# 1-Deoxysphingosine m18:1

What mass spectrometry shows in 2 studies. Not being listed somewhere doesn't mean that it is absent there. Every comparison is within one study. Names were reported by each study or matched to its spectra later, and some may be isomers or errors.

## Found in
* patient-derived xenograft tumor (Homo sapiens with Mus musculus) — 1 study
* breast tumor (Homo sapiens) — 1 study
* Panc 10.05 cells (Homo sapiens) — 1 study